Serum metabolites of male C57BL/6 mice with surgically induced knee osteoarthritis

Destabilization of the medial meniscus (DMM) is a knee surgery in mice that cuts the ligament anchoring the medial meniscus. It produces progressive cartilage loss and subchondral bone changes resembling post-traumatic osteoarthritis. These mice were the untreated disease group in a study testing a Liubao dark tea extract, and serum was collected four weeks after the intervention period began. Metabolites were profiled by untargeted reverse-phase liquid chromatography–mass spectrometry in both ion modes.

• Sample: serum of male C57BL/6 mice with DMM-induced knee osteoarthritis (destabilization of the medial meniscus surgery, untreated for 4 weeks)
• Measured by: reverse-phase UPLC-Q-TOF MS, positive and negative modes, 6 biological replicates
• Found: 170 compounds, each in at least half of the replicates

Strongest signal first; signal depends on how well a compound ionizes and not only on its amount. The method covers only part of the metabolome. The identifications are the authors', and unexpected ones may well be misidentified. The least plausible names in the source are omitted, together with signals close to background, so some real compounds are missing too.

• LPC 16:0
• Linoleic acid
• LPC 18:2
• Indoxyl sulfate
• Palmitic acid
• CAR 2:0
• Glycerophosphocholine
• Pyruvic acid
• Taurine
• 12-HETE
• Choline
• LPC 18:1
• Arginine
• 3-Methyl-2-oxovaleric acid
• Creatine
• Arachidonic acid
• FA 22:6
• Hypoxanthine
• 3-Methyl-2-oxobutanoic acid
• Palmitoleic acid
• Creatinine
• Inosine
• Betaine
• Pyroglutamic acid
• Nicotinamide
• Thymidine
• Uracil
• Allantoin
• CAR 4:0
• LPE 18:2
• PC 16:0_18:2
• ADMA
• Hydrocinnamic acid
• Succinic acid
• Uridine
• LPC O-16:0
• Valine
• FA 20:1
• Trimethylamine N-oxide
• CAR 3:0
• LPC 17:0
• 5'-Methylthioadenosine
• PC 16:0_22:6
• Trigonelline
• Indole-3-propionic acid
• Cholesterol sulfate
• 3-Hydroxybutyric acid
• Alanine
• LPC 15:0
• Myristic acid
• Lauric acid
• 9-HODE
• 2-Hydroxyisocaproic acid
• 12,13-DiHOME
• Glucose
• Isovalerylcarnitine
• CAR 18:1
• LPE 16:0
• Pipecolic acid
• Pro-Leu
• myo-Inositol
• LPC 14:0
• Pentadecanoic acid
• CAR 16:0
• 9,10-DiHOME
• Indole-3-carboxaldehyde
• CAR 6:0
• 2-Hydroxyisobutyric acid
• LPC O-18:1
• N-epsilon-Methyllysine
• Heptadecanoic acid
• N-Acetyltryptophan
• CAR 18:2
• Taurochenodeoxycholic acid
• 1-Methylhistidine
• Adenosine
• 4-Hydroxyphenyllactic acid
• Histidine
• Glycerophosphoethanolamine
• Tryptophan
• Carnitine
• Glutamic acid
• Phenylpyruvic acid
• Threonic acid
• N-Acetylserine
• N-Acetylarginine
• Serine
• Pseudouridine
• 1-Methylnicotinamide
• Glyceric acid
• Phenyllactic acid
• N-Acetylhistidine
• Tyrosine
• Methionine
• Phenylacetylglycine
• Hexanoylglycine
• N-Acetylmethionine
• PC 36:4
• N-Acetylglutamine
• Thymine
• Citrulline
• N-Acetylthreonine
• Taurocholic acid
• Caprylic acid
• Glycerophosphoric acid
• Isovalerylglycine
• Pro-Hyp
• 1-Methyladenosine
• Acetylglycine
• Guanosine
• LPI 18:2
• Pro-Ala
• N-Acetylgalactosamine
• CAR 8:0
• Threonine
• Anserine
• Palmitoylethanolamide
• Cytidine
• trans-4-Hydroxyproline
• PE 18:0_18:2
• Citric acid
• PC 18:0_18:2
• 7-Keto-3alpha,12alpha-dihydroxycholanic acid
• Isobutyrylglycine
• Indole-3-acetic acid
• 2-Oxoglutaric acid
• Deoxycholic acid
• 3-Hydroxy-3-methylglutaric acid
• Ornithine
• Kynurenic acid
• Malic acid
• Asparagine
• Glutaric acid
• Aspartic acid
• 2-Hydroxybutyric acid
• Gluconic acid
• Xanthurenic acid
• Glutarylcarnitine
• Carnosine
• N-Acetylglutamic acid
• Leu-Glu
• Cholic acid
• Methionine sulfoxide
• Pantothenic acid
• beta-Alanine
• 2-Aminoadipic acid
• N-Acetylasparagine
• Deoxyuridine
• N2-Acetyllysine
• PC 14:0_18:1
• Xanthosine
• N-Glycolylneuraminic acid
• N6-Acetyllysine
• gamma-Glu-Ala
• gamma-Glu-Phe
• N-Acetylproline
• Glutathione
• Indoleacetylglycine
• Lithocholic acid
• gamma-Glu-Val
• PI 36:4  seen in 4 of 6
• 3-Ureidopropionic acid
• Hypotaurine
• PC 38:4
• Serotonin
• PC 40:6  seen in 5 of 6
• gamma-Glu-Met
• AMP
• PE 36:4  seen in 5 of 6
• PE P-16:0/22:6  seen in 5 of 6

Lysophosphatidylcholines (16:0, 18:2, 18:1) and free fatty acids such as linoleic and palmitic acid lead the list, as expected for methanol extracts of serum measured by reverse-phase LC–MS. Indoxyl sulfate, a host-modified product of gut bacterial tryptophan breakdown, ranks near the top, and other microbially derived compounds such as indole-3-propionic acid and hydrocinnamic acid are also detected. Signal intensities in untargeted data depend on ionization efficiency as well as amount, so ranks are not a direct measure of concentration.